**Polar metabolites of the primary visual cortex in aged male APOE3/3 targeted-replacement mice, positive ion mode**

Primary visual cortex was collected from aged male mice in which the human APOE3 allele replaces the mouse Apoe gene. This genotype is the common, neutral-risk form of apolipoprotein E, and these mice develop no Alzheimer-like pathology. The visual cortex is relatively resistant to Alzheimer's disease. Snap-frozen tissue was extracted, and the aqueous phase was profiled by hydrophilic LC-MS in positive ion mode against a standards library.

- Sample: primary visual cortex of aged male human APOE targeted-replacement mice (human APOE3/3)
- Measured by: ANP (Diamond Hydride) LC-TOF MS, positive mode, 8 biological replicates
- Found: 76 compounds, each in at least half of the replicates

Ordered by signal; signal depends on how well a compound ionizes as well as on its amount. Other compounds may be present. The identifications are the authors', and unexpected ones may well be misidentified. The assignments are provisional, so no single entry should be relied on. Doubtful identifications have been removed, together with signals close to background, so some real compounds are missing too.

| Rank | Name | Detected in |
| --- | --- | --- |
| 1 | Creatine | 8/8 |
| 2 | Taurine | 8/8 |
| 3 | Adenosine | 8/8 |
| 4 | Glycerophosphocholine | 8/8 |
| 5 | Glutamic acid | 8/8 |
| 6 | Glutamine | 8/8 |
| 7 | Carnitine | 8/8 |
| 8 | Choline | 8/8 |
| 9 | Hypoxanthine | 8/8 |
| 10 | Phosphocholine | 8/8 |
| 11 | N-Acetylaspartic acid | 8/8 |
| 12 | Creatinine | 8/8 |
| 13 | CAR 2:0 | 8/8 |
| 14 | Nicotinamide | 8/8 |
| 15 | Glutathione | 8/8 |
| 16 | NAD+ | 8/8 |
| 17 | Betaine | 8/8 |
| 18 | AMP | 8/8 |
| 19 | Urea | 8/8 |
| 20 | Phenylalanine | 8/8 |
| 21 | Adenine | 8/8 |
| 22 | 5'-Methylthioadenosine | 8/8 |
| 23 | Glutathione disulfide | 8/8 |
| 24 | Isoleucine | 8/8 |
| 25 | Methionine | 8/8 |
| 26 | Tyrosine | 8/8 |
| 27 | Leucine | 8/8 |
| 28 | Pantothenic acid | 8/8 |
| 29 | Valine | 8/8 |
| 30 | GABA | 8/8 |
| 31 | Proline | 8/8 |
| 32 | Cytidine | 8/8 |
| 33 | Serine | 8/8 |
| 34 | ADP | 8/8 |
| 35 | Guanosine | 8/8 |
| 36 | Glycine | 8/8 |
| 37 | N-Acetylneuraminic acid | 8/8 |
| 38 | Tryptophan | 8/8 |
| 39 | NADH | 8/8 |
| 40 | 2-Aminoadipic acid | 8/8 |
| 41 | GMP | 8/8 |
| 42 | CAR 3:0 | 8/8 |
| 43 | CAR 4:0 | 8/8 |
| 44 | UDP-N-acetylglucosamine | 8/8 |
| 45 | Uracil | 8/8 |
| 46 | GDP | 8/8 |
| 47 | ADP-ribose | 8/8 |
| 48 | Ascorbic acid | 6/8 |
| 49 | Citrulline | 8/8 |
| 50 | S-Adenosylhomocysteine | 8/8 |
| 51 | Carnosine | 8/8 |
| 52 | CDP-choline | 8/8 |
| 53 | CAR 5:0 | 8/8 |
| 54 | FAD | 8/8 |
| 55 | ATP | 8/8 |
| 56 | UMP | 8/8 |
| 57 | NADP+ | 8/8 |
| 58 | Phosphoethanolamine | 8/8 |
| 59 | Histidine | 8/8 |
| 60 | GTP | 8/8 |
| 61 | Docosahexaenoic acid | 8/8 |
| 62 | CAR 14:0 | 8/8 |
| 63 | Uridine | 8/8 |
| 64 | CMP | 8/8 |
| 65 | Phosphocreatine | 8/8 |
| 66 | 3-Phosphoglyceric acid | 8/8 |
| 67 | Hypotaurine | 8/8 |
| 68 | Glucose 1-phosphate | 8/8 |
| 69 | Myristic acid | 8/8 |
| 70 | Glucose 6-phosphate | 8/8 |
| 71 | Palmitoleic acid | 5/8 |
| 72 | Coenzyme A | 8/8 |
| 73 | Glycerol 3-phosphate | 8/8 |
| 74 | Acetyl-CoA | 8/8 |
| 75 | Phosphoenolpyruvic acid | 6/8 |
| 76 | CDP | 5/8 |

Creatine, taurine, adenosine and glycerophosphocholine dominate. Short-chain acylcarnitines (CAR 2:0 to 5:0) appear alongside free carnitine, reflecting mitochondrial fatty acid and amino acid oxidation. The high adenosine next to low ATP and phosphocreatine suggests some energy-metabolite breakdown during dissection.